== Met-Gly ==

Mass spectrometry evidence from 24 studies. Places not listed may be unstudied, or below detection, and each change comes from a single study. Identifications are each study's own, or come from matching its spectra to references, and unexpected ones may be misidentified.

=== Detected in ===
feces (Mus musculus) [4 studies]
liver (Mus musculus) [3 studies]
colon contents (Mus musculus) [2 studies]
intestinal contents (Acrossocheilus fasciatus) [1 study]
cultured cells (Alexandrium pacificum) [1 study]
seed (Chenopodium quinoa) [1 study]
hindgut (Cyprinus carpio) [1 study]
hindgut (Cyprinus carpio with Aeromonas hydrophila) [1 study]
liver (Eleutheronema tetradactylum) [1 study]
cecal contents (Gallus gallus) [1 study]
feces (Homo sapiens) [1 study]
hepatopancreas (Macrobrachium rosenbergii) [1 study]
cecal contents (Mus musculus) [1 study]
feces (Mus musculus with Saccharomyces boulardii) [1 study]
intestinal contents (Siniperca chuatsi) [1 study]
cultured cells (Staphylococcus aureus) [1 study]

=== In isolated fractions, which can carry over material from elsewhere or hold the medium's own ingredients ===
cell suspension culture, soluble fraction (Arabidopsis thaliana) [1 study]
cultured cells, culture medium (Enterococcus faecium) [1 study]
cultured cells, culture medium (Rhizopus microsporus) [1 study]
cultured cells, extracellular vesicles (Shewanella oneidensis) [1 study]

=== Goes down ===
blood plasma of adults | treatment-non-responsive rheumatoid arthritis vs healthy | 5.6× (n=10)